Title: Free polyunsaturated fatty acids and oxylipins in brain microglia of juvenile mice after maternal omega-3 deficiency

Pregnant CD1 mice were fed through gestation and lactation either an omega-3 deficient diet based on sunflower oil, which is rich in the omega-6 linoleic acid, or an omega-3 sufficient diet containing rapeseed oil, which supplies alpha-linolenic acid. At postnatal day 21, microglia were isolated from the offspring's brains on a Percoll gradient and sorted with an antibody against the microglial marker FCRLS. Each sample pooled microglia from three to four brains. Unesterified fatty acids and their oxygenated derivatives (oxylipins) were measured by targeted LC-MS/MS.

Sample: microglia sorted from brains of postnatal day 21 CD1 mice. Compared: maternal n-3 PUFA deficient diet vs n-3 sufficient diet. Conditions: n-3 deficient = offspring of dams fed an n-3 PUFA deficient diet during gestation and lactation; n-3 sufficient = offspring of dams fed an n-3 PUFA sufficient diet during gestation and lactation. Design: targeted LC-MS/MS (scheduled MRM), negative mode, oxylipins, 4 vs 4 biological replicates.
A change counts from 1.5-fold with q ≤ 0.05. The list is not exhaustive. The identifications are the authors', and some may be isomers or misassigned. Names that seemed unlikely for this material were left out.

Of 20 compounds tested, none was higher and 1 lower in “n-3 deficient” than in “n-3 sufficient”.

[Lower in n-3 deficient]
* EPA: 3.3-fold

Free eicosapentaenoic acid (EPA), an omega-3 fatty acid that mammals make from dietary alpha-linolenic acid, is lower in microglia from pups of omega-3 deficient dams. This fits a maternal diet that supplies little of its precursor.